Lipid composition of early mouse milk from control dams (rows 1–200 of 400)

Milk was collected from healthy control mouse dams over the first three days of lactation and pooled per dam. Lipids were profiled by reversed-phase LC-MS in positive-ion mode. Milk fat is mostly triacylglycerol packaged in globules bounded by a phospholipid and sphingolipid membrane.

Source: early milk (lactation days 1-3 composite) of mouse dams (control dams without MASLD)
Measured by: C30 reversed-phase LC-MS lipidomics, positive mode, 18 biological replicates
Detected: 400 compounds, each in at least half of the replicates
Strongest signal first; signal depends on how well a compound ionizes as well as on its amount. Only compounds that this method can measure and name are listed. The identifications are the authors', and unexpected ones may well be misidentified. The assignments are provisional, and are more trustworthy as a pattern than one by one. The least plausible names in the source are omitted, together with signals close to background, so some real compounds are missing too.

{"name": "TG 12:0_14:1_18:1", "found_in": "18/18"}
{"name": "TG 10:0_16:0_20:4", "found_in": "18/18"}
{"name": "TG 12:0_18:1_18:1", "found_in": "18/18"}
{"name": "TG 16:0_18:1_18:2", "found_in": "18/18"}
{"name": "TG 16:1_18:0_18:0", "found_in": "18/18"}
{"name": "TG 10:0_18:1_18:1", "found_in": "18/18"}
{"name": "TG 16:0_18:1_20:1", "found_in": "18/18"}
{"name": "TG 12:0_16:0_18:1", "found_in": "18/18"}
{"name": "TG 14:0_16:0_16:0", "found_in": "18/18"}
{"name": "TG 16:0_16:0_16:0", "found_in": "18/18"}
{"name": "TG 18:1_18:2_18:3", "found_in": "18/18"}
{"name": "TG 18:1_18:1_18:1", "found_in": "18/18"}
{"name": "TG 12:0_18:0_18:1", "found_in": "18/18"}
{"name": "TG 18:0_18:1_18:3", "found_in": "18/18"}
{"name": "TG 16:0_18:0_18:0", "found_in": "17/18"}
{"name": "TG 16:0_18:2_22:6", "found_in": "15/18"}
{"name": "TG 16:1_18:2_20:5", "found_in": "18/18"}
{"name": "TG 12:0_16:0_16:1", "found_in": "18/18"}
{"name": "TG 14:0_18:1_18:2", "found_in": "18/18"}
{"name": "TG 16:1_18:1_20:4", "found_in": "17/18"}
{"name": "TG 10:0_12:0_14:0", "found_in": "18/18"}
{"name": "TG 16:0_18:2_20:0", "found_in": "18/18"}
{"name": "TG 16:0_16:0_18:2", "found_in": "18/18"}
{"name": "TG 14:0_14:0_18:2", "found_in": "18/18"}
{"name": "TG 18:1_18:1_18:2", "found_in": "18/18"}
{"name": "TG 10:0_14:0_18:1", "found_in": "17/18"}
{"name": "TG 12:0_18:2_18:3", "found_in": "18/18"}
{"name": "TG 8:0_16:0_16:1", "found_in": "18/18"}
{"name": "TG 12:0_16:0_18:0", "found_in": "18/18"}
{"name": "TG 12:0_14:0_16:0", "found_in": "18/18"}
{"name": "TG 10:0_18:0_18:1", "found_in": "18/18"}
{"name": "TG 12:0_12:0_18:0", "found_in": "18/18"}
{"name": "TG 12:0_12:0_20:4", "found_in": "18/18"}
{"name": "TG 14:0_16:0_18:1", "found_in": "18/18"}
{"name": "TG 14:0_16:0_18:2", "found_in": "18/18"}
{"name": "TG 16:0_18:2_18:3", "found_in": "18/18"}
{"name": "TG 8:0_14:0_18:1", "found_in": "18/18"}
{"name": "TG 14:0_16:0_16:1", "found_in": "18/18"}
{"name": "TG 14:0_14:0_18:3", "found_in": "17/18"}
{"name": "TG 18:1_18:1_18:3", "found_in": "18/18"}
{"name": "TG 14:0_18:1_20:4", "found_in": "18/18"}
{"name": "TG 8:0_18:0_18:1", "found_in": "17/18"}
{"name": "TG 14:0_14:0_18:1", "found_in": "16/18"}
{"name": "TG 18:0_18:0_18:0", "found_in": "18/18"}
{"name": "TG 10:0_18:0_18:2", "found_in": "18/18"}
{"name": "TG 16:0_18:0_20:4", "found_in": "18/18"}
{"name": "TG 12:0_18:1_18:2", "found_in": "18/18"}
{"name": "TG 12:0_16:1_18:2", "found_in": "18/18"}
{"name": "TG 12:0_17:0_18:1", "found_in": "18/18"}
{"name": "TG 16:0_16:0_18:1", "found_in": "18/18"}
{"name": "TG 16:0_16:1_18:1", "found_in": "18/18"}
{"name": "TG 18:1_18:2_22:5", "found_in": "18/18"}
{"name": "TG 12:0_14:0_18:3", "found_in": "18/18"}
{"name": "TG 10:0_18:2_20:4", "found_in": "18/18"}
{"name": "TG 10:0_16:0_18:2", "found_in": "17/18"}
{"name": "TG 14:0_14:0_18:0", "found_in": "18/18"}
{"name": "TG 12:0_14:0_16:1", "found_in": "18/18"}
{"name": "TG 10:0_12:0_16:1", "found_in": "18/18"}
{"name": "TG 12:0_16:1_18:1", "found_in": "18/18"}
{"name": "TG 8:0_16:0_16:0", "found_in": "18/18"}
{"name": "TG 14:0_16:0_20:3", "found_in": "18/18"}
{"name": "TG 18:1_18:1_20:0", "found_in": "18/18"}
{"name": "TG 10:0_18:2_18:3", "found_in": "18/18"}
{"name": "TG 10:0_16:0_20:3", "found_in": "18/18"}
{"name": "TG 8:0_16:0_18:2", "found_in": "18/18"}
{"name": "TG 8:0_18:1_18:3", "found_in": "18/18"}
{"name": "TG 16:0_16:0_16:1", "found_in": "18/18"}
{"name": "TG 14:0_16:0_22:5", "found_in": "18/18"}
{"name": "TG 16:0_16:0_18:0", "found_in": "18/18"}
{"name": "TG 16:0_18:0_18:2", "found_in": "18/18"}
{"name": "TG 8:0_18:2_18:2", "found_in": "18/18"}
{"name": "TG 12:0_14:0_18:1", "found_in": "18/18"}
{"name": "TG 16:1_18:1_22:4", "found_in": "17/18"}
{"name": "TG 16:0_18:0_18:1", "found_in": "18/18"}
{"name": "TG 14:0_18:1_18:1", "found_in": "18/18"}
{"name": "TG 10:0_18:1_18:2", "found_in": "18/18"}
{"name": "TG 12:0_18:0_22:4", "found_in": "17/18"}
{"name": "TG 14:0_18:2_18:3", "found_in": "18/18"}
{"name": "TG 8:0_16:1_18:0", "found_in": "18/18"}
{"name": "TG 16:1_18:0_20:4", "found_in": "18/18"}
{"name": "TG 8:0_18:2_20:1", "found_in": "18/18"}
{"name": "TG 16:0_18:0_20:5", "found_in": "18/18"}
{"name": "TG 8:0_12:0_18:3", "found_in": "18/18"}
{"name": "TG 18:1_18:1_20:1", "found_in": "18/18"}
{"name": "TG 12:0_14:1_16:0", "found_in": "18/18"}
{"name": "TG 16:0_16:1_18:2", "found_in": "18/18"}
{"name": "TG 16:0_16:0_22:4", "found_in": "18/18"}
{"name": "TG 12:0_12:0_16:1", "found_in": "18/18"}
{"name": "TG 16:1_16:1_18:1", "found_in": "18/18"}
{"name": "TG 10:0_12:0_18:1", "found_in": "18/18"}
{"name": "TG 10:0_12:0_18:0", "found_in": "18/18"}
{"name": "TG 16:0_16:0_18:3", "found_in": "18/18"}
{"name": "TG 10:0_14:0_18:0", "found_in": "18/18"}
{"name": "TG 12:0_14:0_18:0", "found_in": "18/18"}
{"name": "TG 8:0_18:1_18:2", "found_in": "18/18"}
{"name": "TG 14:0_16:0_18:0", "found_in": "18/18"}
{"name": "TG 16:1_18:0_18:1", "found_in": "17/18"}
{"name": "TG 12:0_12:0_18:1", "found_in": "18/18"}
{"name": "TG 8:0_16:0_18:0", "found_in": "18/18"}
{"name": "TG 18:0_18:1_20:4", "found_in": "17/18"}
{"name": "TG 10:0_16:0_18:1", "found_in": "18/18"}
{"name": "TG 16:0_16:0_22:5", "found_in": "18/18"}
{"name": "TG 8:0_12:0_16:1", "found_in": "18/18"}
{"name": "TG 14:0_18:1_20:3", "found_in": "18/18"}
{"name": "TG 18:2_18:2_20:1", "found_in": "18/18"}
{"name": "TG 10:0_14:0_18:2", "found_in": "18/18"}
{"name": "TG 14:0_18:1_18:3", "found_in": "18/18"}
{"name": "TG 16:1_18:2_18:2", "found_in": "18/18"}
{"name": "TG 8:0_16:0_18:1", "found_in": "18/18"}
{"name": "DG 16:0_18:0", "found_in": "18/18"}
{"name": "TG 16:1_16:1_16:1", "found_in": "16/18"}
{"name": "TG 10:0_16:0_18:0", "found_in": "17/18"}
{"name": "TG 12:0_16:0_16:0", "found_in": "18/18"}
{"name": "TG 16:0_18:1_22:4", "found_in": "18/18"}
{"name": "TG 8:0_18:1_20:4", "found_in": "18/18"}
{"name": "TG 18:0_18:0_18:1", "found_in": "18/18"}
{"name": "TG 16:0_18:2_22:5", "found_in": "18/18"}
{"name": "TG 8:0_14:0_18:0", "found_in": "18/18"}
{"name": "TG 18:1_18:2_18:2", "found_in": "18/18"}
{"name": "TG 8:0_16:1_18:2", "found_in": "18/18"}
{"name": "TG 8:0_16:1_18:1", "found_in": "18/18"}
{"name": "TG 16:0_18:1_18:1", "found_in": "18/18"}
{"name": "TG 10:0_10:0_16:1", "found_in": "17/18"}
{"name": "TG 14:0_18:0_18:0", "found_in": "18/18"}
{"name": "TG 12:0_14:0_17:0", "found_in": "17/18"}
{"name": "TG 12:0_14:0_14:0", "found_in": "18/18"}
{"name": "TG 10:0_18:0_18:0", "found_in": "17/18"}
{"name": "TG 12:0_18:0_20:4", "found_in": "18/18"}
{"name": "TG 14:1_16:0_18:1", "found_in": "18/18"}
{"name": "TG 16:1_18:1_18:2", "found_in": "18/18"}
{"name": "TG 8:0_12:0_16:0", "found_in": "18/18"}
{"name": "TG 12:0_12:0_16:0", "found_in": "18/18"}
{"name": "MG 18:1", "found_in": "18/18"}
{"name": "TG 12:0_18:2_20:4", "found_in": "18/18"}
{"name": "DG 12:0_16:0", "found_in": "18/18"}
{"name": "TG 14:0_18:0_18:1", "found_in": "18/18"}
{"name": "TG 14:0_14:1_18:1", "found_in": "18/18"}
{"name": "TG 10:0_16:1_18:0", "found_in": "18/18"}
{"name": "TG 12:0_18:1_20:3", "found_in": "18/18"}
{"name": "TG 18:1_18:2_20:4", "found_in": "18/18"}
{"name": "TG 18:1_18:2_20:0", "found_in": "18/18"}
{"name": "TG 16:1_18:2_22:4", "found_in": "18/18"}
{"name": "DG 18:1_18:3", "found_in": "18/18"}
{"name": "TG 14:0_18:0_18:2", "found_in": "17/18"}
{"name": "DG 16:0_16:1", "found_in": "18/18"}
{"name": "TG 16:0_18:1_20:4", "found_in": "18/18"}
{"name": "TG 10:0_10:0_18:0", "found_in": "18/18"}
{"name": "TG 12:0_18:0_18:3", "found_in": "18/18"}
{"name": "TG 14:1_18:1_18:3", "found_in": "18/18"}
{"name": "TG 12:0_12:0_14:0", "found_in": "18/18"}
{"name": "TG 8:0_14:0_14:0", "found_in": "18/18"}
{"name": "TG 14:0_18:2_20:4", "found_in": "18/18"}
{"name": "TG 12:0_16:0_18:3", "found_in": "18/18"}
{"name": "TG 10:0_16:0_18:3", "found_in": "18/18"}
{"name": "PC 17:0_18:2", "found_in": "18/18"}
{"name": "PC 18:0_18:2", "found_in": "18/18"}
{"name": "PC 16:0_20:4", "found_in": "18/18"}
{"name": "TG 16:0_18:0_20:1", "found_in": "18/18"}
{"name": "Desmosterol", "found_in": "18/18"}
{"name": "MG 14:1", "found_in": "18/18"}
{"name": "TG 16:1_18:2_20:4", "found_in": "18/18"}
{"name": "TG 12:0_14:1_16:1", "found_in": "18/18"}
{"name": "TG 16:0_16:1_17:0", "found_in": "18/18"}
{"name": "DG 16:0_18:1", "found_in": "18/18"}
{"name": "TG 16:0_16:0_20:4", "found_in": "18/18"}
{"name": "TG 12:0_14:0_14:1", "found_in": "18/18"}
{"name": "TG 15:0_16:0_16:0", "found_in": "18/18"}
{"name": "PC 16:0_18:1", "found_in": "18/18"}
{"name": "CE 20:3", "found_in": "18/18"}
{"name": "PC 18:0_18:0", "found_in": "16/18"}
{"name": "PE 16:0_16:0", "found_in": "18/18"}
{"name": "MG 18:3", "found_in": "18/18"}
{"name": "DG 12:0_16:1", "found_in": "18/18"}
{"name": "CE 18:0", "found_in": "18/18"}
{"name": "PC 18:1_18:1", "found_in": "18/18"}
{"name": "DG 18:1_20:1", "found_in": "18/18"}
{"name": "TG 16:0_18:2_18:2", "found_in": "18/18"}
{"name": "TG 10:0_10:0_18:2", "found_in": "18/18"}
{"name": "TG 14:1_16:0_18:3", "found_in": "17/18"}
{"name": "DG 16:0_18:3", "found_in": "18/18"}
{"name": "TG 16:0_18:1_22:5", "found_in": "18/18"}
{"name": "TG 18:1_18:2_20:1", "found_in": "18/18"}
{"name": "DG 12:0_18:1", "found_in": "18/18"}
{"name": "PC 18:1_18:2", "found_in": "18/18"}
{"name": "PE 18:1_20:4", "found_in": "18/18"}
{"name": "PC 16:0_18:3", "found_in": "18/18"}
{"name": "PC 16:0_16:1", "found_in": "18/18"}
{"name": "PC 18:1_22:6", "found_in": "18/18"}
{"name": "TG 16:0_18:1_20:0", "found_in": "18/18"}
{"name": "PC 14:0_16:0", "found_in": "18/18"}
{"name": "PC 16:0_18:2", "found_in": "18/18"}
{"name": "DG 16:0_16:0", "found_in": "18/18"}
{"name": "TG 16:0_16:0_17:0", "found_in": "18/18"}
{"name": "PC 16:1_18:2", "found_in": "18/18"}
{"name": "DG 14:0_18:0", "found_in": "18/18"}
{"name": "PC 16:0_16:0", "found_in": "18/18"}
{"name": "PC 14:0_20:1", "found_in": "18/18"}
{"name": "CE 18:1", "found_in": "18/18"}
{"name": "DG 18:1_18:2", "found_in": "18/18"}
{"name": "PC 14:0_22:6", "found_in": "18/18"}

Triacylglycerols fill the top of the list, and many carry medium-chain acyl groups (8:0, 10:0, 12:0), which the mammary gland makes de novo. Phosphatidylcholines, sphingomyelins, ceramides and hexosylceramides, typical of the milk fat globule membrane, rank further down.